# Metabolites detected in whole mouse hearts by positive-mode HILIC LC-MS/MS

Male C57BL/6 mice were kept sedentary or made to swim to exhaustion once a day for a week, after which their hearts were removed whole, rinsed and frozen. Metabolites were extracted with aqueous methanol-acetonitrile, separated by hydrophilic interaction chromatography and detected as positive ions. Identities were assigned by accurate mass and MS/MS matching against authentic standards, and the list combines both groups.

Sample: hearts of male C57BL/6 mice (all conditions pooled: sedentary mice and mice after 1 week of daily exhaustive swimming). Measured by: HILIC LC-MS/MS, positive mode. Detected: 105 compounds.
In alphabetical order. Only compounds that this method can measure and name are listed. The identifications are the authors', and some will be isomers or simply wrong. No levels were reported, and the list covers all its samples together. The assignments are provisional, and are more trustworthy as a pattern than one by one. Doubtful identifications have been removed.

  1-Methyladenosine
  1-Methylhistamine
  3-Hydroxybutyrylcarnitine
  3-Hydroxyisovalerylcarnitine
  3-Methylhistidine
  4-Guanidinobutanoic acid
  5'-Methylthioadenosine
  Adenine
  Adenosine
  ADMA
  AMP
  Anserine
  Arginine
  Aspartic acid
  ATP
  Betaine
  CAR 14:0
  CAR 16:0
  CAR 16:0;OH
  CAR 18:1
  CAR 2:0
  CAR 3:0
  CAR 4:0
  CAR 5:0
  CAR 6:0
  CAR 8:0
  Carnitine
  Carnosine
  CDP-choline
  Cholesterol
  Citrulline
  Coenzyme Q9
  Creatine
  Creatinine
  Cytidine
  Deoxyguanosine
  DG 16:0_16:0
  DG 16:0_18:1
  DG 18:1_18:1
  DG 18:2_18:2
  FA 22:4
  GABA
  gamma-Glu-Glu
  GDP-mannose
  Glu-Ala
  Glutamic acid
  Glutarylcarnitine
  Guanine
  Histidine
  Hypoxanthine
  Leucine
  LPC 14:0
  LPC 16:0
  LPC 18:0
  LPC 18:2
  LPC P-16:0
  LPC P-18:0
  LPE 18:1
  Lysine
  Malonylcarnitine
  MG 18:2
  N6,N6,N6-Trimethyllysine
  N6-Methyllysine
  NADP+
  Nicotinamide
  NMN
  Palmitoylethanolamide
  Pantothenic acid
  PC 14:0_16:0
  PC 16:0_16:0
  PC 16:0_18:2
  PC 16:0_22:6
  PC 18:0_22:6
  PC 18:1_18:1
  PC O-16:0/18:1
  PC O-16:0/20:4
  PC O-16:0/22:6
  PE 16:0_22:6
  Phe-Ala
  Phe-Gly
  Phe-Pro
  Phenylacetylglutamine
  Phenylalanine
  Phosphoethanolamine
  PI 18:0_20:4
  Pro-Hyp
  Pro-Leu
  Pro-Val
  PS 18:0_22:6
  Pyridoxamine 5'-phosphate
  Riboflavin
  S-Adenosylhomocysteine
  S-Adenosylmethionine
  Saccharopine
  SM 18:1;O2/18:0
  SM 18:1;O2/18:1
  SM 34:1;O2
  Sphingosine
  Thiamine
  Thiamine monophosphate
  Threonine
  Trimethylamine N-oxide
  Tyrosine
  Urea
  Val-Pro

Carnitine and a series of short- to long-chain acylcarnitines are detected, reflecting the heart's reliance on fatty acid oxidation, together with creatine and the histidine dipeptides carnosine and anserine. Coenzyme Q9, the main ubiquinone form in mice, is present. As with any whole-organ sample, residual blood may contribute some of the metabolites.